## TG 54:3

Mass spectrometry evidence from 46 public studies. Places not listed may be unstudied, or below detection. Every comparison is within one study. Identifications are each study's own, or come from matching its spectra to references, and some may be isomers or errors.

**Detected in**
  blood plasma (Homo sapiens)	4 studies
  liver (Mus musculus)	3 studies
  blood serum (Homo sapiens)	2 studies
  blood plasma (Mus musculus)	2 studies
  whole body (Anopheles coluzzii with Plasmodium falciparum)	1 study
  young adult (Caenorhabditis elegans)	1 study
  adult (Caenorhabditis elegans)	1 study
  seed (Chenopodium album)	1 study
  seed (Chenopodium formosanum)	1 study
  seed (Chenopodium quinoa)	1 study
  blood plasma (Gadus morhua)	1 study
  Huh7 cells (Homo sapiens)	1 study
  HEK293T cells (Homo sapiens)	1 study
  skeletal muscle (Homo sapiens)	1 study
  heart left ventricle (Homo sapiens)	1 study
  breast cancer cell lines (Homo sapiens)	1 study
  neuroblastoma PDX-derived organoid cells (Homo sapiens)	1 study
  urine (Homo sapiens)	1 study
  breast milk (Homo sapiens)	1 study
  SH-SY5Y cells (Homo sapiens)	1 study
  colorectal cancer organoids (Homo sapiens)	1 study
  THP-1 macrophages (Homo sapiens)	1 study
  esophageal squamous cell carcinoma cells (Homo sapiens)	1 study
  OVCAR-8 cells (Homo sapiens)	1 study
  monocyte-derived macrophages (Homo sapiens with Mycobacterium tuberculosis)	1 study
  embryonic fibroblasts (Mus musculus)	1 study
  gastrocnemius muscle (Mus musculus)	1 study
  C2C12 cells (Mus musculus)	1 study
  heart (Mus musculus)	1 study
  inner ear (Mus musculus)	1 study
  brown adipose tissue (Mus musculus)	1 study
  bone marrow-derived megakaryocytes (Mus musculus)	1 study
  ovary (Mytilus edulis)	1 study
  testis (Mytilus edulis)	1 study
  left ventricle (Papio anubis)	1 study
  liver (Rattus norvegicus)	1 study
  cultured cells (Saccharomyces cerevisiae)	1 study
  cultured cells (Schizosaccharomyces pombe)	1 study
  leaf (Solanum lycopersicum)	1 study
  fruit pericarp (Solanum lycopersicum)	1 study
  leaf (Zea mays)	1 study
  ocean water column (microbial community)	1 study

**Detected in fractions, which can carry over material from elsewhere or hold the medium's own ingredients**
  liver, microsomes (Gadus morhua)	1 study
  Huh7 cells, Golgi apparatus (Homo sapiens)	1 study
  blood plasma, very-low-density lipoproteins (Homo sapiens)	1 study

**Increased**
  blood plasma of male C57BL/6J background mice | ob/ob vs wild type, both on chow diet | 5.9× (n=7)
  blood plasma of male C57BL/6J background mice | ob/ob vs wild type, both on high-fat diet | 3× (n=9)
  blood plasma of healthy adult volunteers | 9 h into high-carbohydrate meal feeding vs fasted baseline | 1.7× (n=9)
  megakaryocytes differentiated in culture with thrombopoietin from bone marrow cells of C57BL/6J mice | day 3 vs day 1 of megakaryocyte differentiation | 2.6× (n=3)
  megakaryocytes differentiated in culture with thrombopoietin from bone marrow cells of C57BL/6J mice | day 7 vs day 1 of megakaryocyte differentiation | 7.4× (n=3)
  megakaryocytes from bone marrow of C57BL/6J mice | day 7 thrombopoietin culture vs freshly isolated day 0 | 7.2× (n=3)

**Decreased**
  blood plasma of male C57BL/6J background mice | high-fat diet vs chow, ob/ob | 2.7× (n=7)
  SV40 large T-immortalized mouse embryonic fibroblasts | A769662 (8 h) vs DMSO | 1.7× (n=3)
  SV40 large T-immortalized mouse embryonic fibroblasts | TOFA plus erastin vs erastin alone (8 h) | 2.3× (n=3)

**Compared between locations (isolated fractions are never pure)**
  Mytilus edulis | ovary vs testis | 3.9× higher (n=43)